## Serum metabolites across growth stages and seasons in Holstein cattle, negative-ion LC-MS

Serum was collected from Holstein cattle at three stages on one farm in Shandong, China: growing heifers of about 7 months, heifers of about 16.5 months and lactating cows of about 41 months. Each stage was sampled in April under comfortable conditions (temperature–humidity index about 51) and in August under summer heat stress (index about 81). Diet and housing were the same in both periods. Metabolites were profiled by untargeted negative-ion liquid chromatography–mass spectrometry.

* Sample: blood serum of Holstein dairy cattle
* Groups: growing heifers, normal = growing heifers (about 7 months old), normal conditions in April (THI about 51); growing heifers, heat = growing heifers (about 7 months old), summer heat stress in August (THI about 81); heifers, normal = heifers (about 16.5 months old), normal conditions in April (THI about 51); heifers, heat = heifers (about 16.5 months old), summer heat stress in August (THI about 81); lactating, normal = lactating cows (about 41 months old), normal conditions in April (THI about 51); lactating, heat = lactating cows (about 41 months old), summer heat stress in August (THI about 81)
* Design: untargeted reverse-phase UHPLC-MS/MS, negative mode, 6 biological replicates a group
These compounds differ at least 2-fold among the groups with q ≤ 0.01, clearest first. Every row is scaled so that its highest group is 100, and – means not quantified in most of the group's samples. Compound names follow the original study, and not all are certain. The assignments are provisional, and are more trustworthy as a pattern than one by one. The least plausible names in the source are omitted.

{"Name": "Caprylic acid", "growing heifers, normal": 21, "growing heifers, heat": 100, "heifers, normal": 20, "heifers, heat": 82, "lactating, normal": 11, "lactating, heat": 42}
{"Name": "Docosahexaenoic acid", "growing heifers, normal": 100, "growing heifers, heat": 66, "heifers, normal": 35, "heifers, heat": 37, "lactating, normal": 9, "lactating, heat": 11}
{"Name": "Heptanoic acid", "growing heifers, normal": 24, "growing heifers, heat": 18, "heifers, normal": 29, "heifers, heat": 20, "lactating, normal": 100, "lactating, heat": 67}
{"Name": "FA 22:5", "growing heifers, normal": 100, "growing heifers, heat": 94, "heifers, normal": 64, "heifers, heat": 52, "lactating, normal": 14, "lactating, heat": 17}
{"Name": "Capric acid", "growing heifers, normal": 19, "growing heifers, heat": 20, "heifers, normal": 26, "heifers, heat": 22, "lactating, normal": 100, "lactating, heat": 88}
{"Name": "5-Hydroxyindoleacetic acid", "growing heifers, normal": 19, "growing heifers, heat": 12, "heifers, normal": 20, "heifers, heat": 11, "lactating, normal": 100, "lactating, heat": 33}
{"Name": "LPC 22:6", "growing heifers, normal": 76, "growing heifers, heat": 100, "heifers, normal": 53, "heifers, heat": 39, "lactating, normal": 12, "lactating, heat": 13}
{"Name": "LPE 18:2", "growing heifers, normal": 16, "growing heifers, heat": 22, "heifers, normal": 30, "heifers, heat": 26, "lactating, normal": 100, "lactating, heat": 63}
{"Name": "LPC 14:0", "growing heifers, normal": 21, "growing heifers, heat": 33, "heifers, normal": 36, "heifers, heat": 44, "lactating, normal": 100, "lactating, heat": 71}
{"Name": "Phenylacetylglycine", "growing heifers, normal": 97, "growing heifers, heat": 26, "heifers, normal": 86, "heifers, heat": 56, "lactating, normal": 100, "lactating, heat": 97}
{"Name": "LPC 18:2", "growing heifers, normal": 36, "growing heifers, heat": 50, "heifers, normal": 66, "heifers, heat": 51, "lactating, normal": 100, "lactating, heat": 89}
{"Name": "Uridine", "growing heifers, normal": 53, "growing heifers, heat": 40, "heifers, normal": 45, "heifers, heat": 33, "lactating, normal": 100, "lactating, heat": 88}
{"Name": "Aspartic acid", "growing heifers, normal": 100, "growing heifers, heat": 64, "heifers, normal": 51, "heifers, heat": 26, "lactating, normal": 41, "lactating, heat": 66}
{"Name": "Allantoin", "growing heifers, normal": 43, "growing heifers, heat": 50, "heifers, normal": 50, "heifers, heat": 37, "lactating, normal": 100, "lactating, heat": 85}
{"Name": "Equol", "growing heifers, normal": 100, "growing heifers, heat": 88, "heifers, normal": 89, "heifers, heat": 41, "lactating, normal": 92, "lactating, heat": 93}
{"Name": "Lauric acid", "growing heifers, normal": 53, "growing heifers, heat": 100, "heifers, normal": 45, "heifers, heat": 40, "lactating, normal": 61, "lactating, heat": 83}
{"Name": "Phenyllactic acid", "growing heifers, normal": 100, "growing heifers, heat": 18, "heifers, normal": 30, "heifers, heat": 18, "lactating, normal": 15, "lactating, heat": 22}
{"Name": "LPC 20:5", "growing heifers, normal": 33, "growing heifers, heat": 71, "heifers, normal": 60, "heifers, heat": 67, "lactating, normal": 100, "lactating, heat": 91}
{"Name": "LPC 20:3", "growing heifers, normal": 33, "growing heifers, heat": 66, "heifers, normal": 100, "heifers, heat": 67, "lactating, normal": 82, "lactating, heat": 95}
{"Name": "gamma-Glu-Tyr", "growing heifers, normal": 100, "growing heifers, heat": 88, "heifers, normal": 83, "heifers, heat": 66, "lactating, normal": 54, "lactating, heat": 35}
{"Name": "4-Hydroxyphenyllactic acid", "growing heifers, normal": 100, "growing heifers, heat": 30, "heifers, normal": 49, "heifers, heat": 39, "lactating, normal": 31, "lactating, heat": 23}
{"Name": "Glycocholic acid", "growing heifers, normal": 29, "growing heifers, heat": 31, "heifers, normal": 35, "heifers, heat": 28, "lactating, normal": 100, "lactating, heat": 62}
{"Name": "Cinnamoylglycine", "growing heifers, normal": 100, "growing heifers, heat": 29, "heifers, normal": 48, "heifers, heat": 37, "lactating, normal": 45, "lactating, heat": 40}
{"Name": "Malic acid", "growing heifers, normal": 100, "growing heifers, heat": 31, "heifers, normal": 50, "heifers, heat": 31, "lactating, normal": 44, "lactating, heat": 44}
{"Name": "N-Acetylneuraminic acid", "growing heifers, normal": 100, "growing heifers, heat": 84, "heifers, normal": 61, "heifers, heat": 51, "lactating, normal": 45, "lactating, heat": 42}
{"Name": "Taurine", "growing heifers, normal": 59, "growing heifers, heat": 44, "heifers, normal": 92, "heifers, heat": 42, "lactating, normal": 100, "lactating, heat": 82}
{"Name": "Cholic acid", "growing heifers, normal": 100, "growing heifers, heat": 64, "heifers, normal": 78, "heifers, heat": 65, "lactating, normal": 67, "lactating, heat": 42}
{"Name": "LPE 20:4", "growing heifers, normal": 40, "growing heifers, heat": 88, "heifers, normal": 85, "heifers, heat": 83, "lactating, normal": 100, "lactating, heat": 77}
{"Name": "Indoxyl sulfate", "growing heifers, normal": 100, "growing heifers, heat": 38, "heifers, normal": 99, "heifers, heat": 68, "lactating, normal": 75, "lactating, heat": 91}
{"Name": "Arginine", "growing heifers, normal": 97, "growing heifers, heat": 85, "heifers, normal": 100, "heifers, heat": 41, "lactating, normal": 80, "lactating, heat": 72}
{"Name": "LPC 20:4", "growing heifers, normal": 41, "growing heifers, heat": 74, "heifers, normal": 100, "heifers, heat": 87, "lactating, normal": 52, "lactating, heat": 54}
{"Name": "LPC 17:0", "growing heifers, normal": 40, "growing heifers, heat": 75, "heifers, normal": 87, "heifers, heat": 80, "lactating, normal": 100, "lactating, heat": 71}
{"Name": "LPE 18:1", "growing heifers, normal": 44, "growing heifers, heat": 53, "heifers, normal": 55, "heifers, heat": 67, "lactating, normal": 100, "lactating, heat": 61}

Docosahexaenoic acid and FA 22:5 are highest in growing heifers and lowest in lactating cows, and LPC 22:6 follows the same pattern. Heptanoic and capric acids and several lysophospholipids peak instead in lactating cows. Caprylic acid is higher in August than in April at every stage, but heat-stress groups were sampled four months after the normal groups, so season and sampling date are part of that contrast.